Title: Metabolites in leaves of the potato cultivar Favorita before Phytophthora infestans inoculation

Leaves were taken from young potato (Solanum tuberosum) plants of Favorita, a cultivar susceptible to late blight, just before they were sprayed with zoospores of the oomycete Phytophthora infestans. Extracts were surveyed by untargeted reverse-phase liquid chromatography-mass spectrometry in both ionization modes. This sample is the uninfected baseline for the susceptible cultivar.

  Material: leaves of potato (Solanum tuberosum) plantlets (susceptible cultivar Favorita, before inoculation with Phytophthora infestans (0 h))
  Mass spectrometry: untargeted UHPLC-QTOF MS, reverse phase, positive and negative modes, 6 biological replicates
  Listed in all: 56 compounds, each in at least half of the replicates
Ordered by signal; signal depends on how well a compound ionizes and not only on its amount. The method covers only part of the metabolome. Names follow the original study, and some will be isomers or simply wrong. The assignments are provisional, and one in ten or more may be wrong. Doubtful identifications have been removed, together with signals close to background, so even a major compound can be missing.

  GlcCer
  alpha-Solanine
  9,10,13-TriHOME
  9-HOTrE
  LPC 18:2
  Citric acid
  MG 18:3
  9-HODE
  LPC 16:0
  LPE 18:2
  LPE 16:0
  Tryptophan
  LPC 18:3
  LPC 18:1
  Riboflavin
  MG 18:2
  Quinic acid
  Rutin
  LPC 18:0
  LPE 18:3
  Adenine
  Phenylalanine
  Glucose 6-phosphate
  Uridine
  5'-Methylthioadenosine
  UMP
  Methionine
  Chlorogenic acid
  Proline
  Sucrose
  LPE 18:1
  Ile-Leu
  Galactosylglycerol
  Succinic acid
  Glycerophosphocholine
  Ile-Ile
  Abscisic acid
  Aspartic acid
  2-Isopropylmalic acid
  Ala-Leu
  Pipecolic acid
  Pantothenic acid
  1-O-p-Coumaroyl-beta-D-glucose
  Asn-Ile
  MG 16:0
  Asp-Phe
  GMP
  Glutathione disulfide
  GDP
  9-Oxononanoic acid
  Glu-Ala
  Allantoic acid
  MG 18:1
  Inosine
  Glutamic acid
  Histidine

The potato steroidal glycoalkaloid alpha-solanine and a glucosylceramide give the strongest signals. Oxidized linolenic and linoleic acid derivatives (9,10,13-TriHOME, 9-HOTrE, 9-HODE) and a series of lysophosphatidylcholines and lysophosphatidylethanolamines rank high. Phenolics typical of potato leaves, such as chlorogenic acid and rutin, are also detected.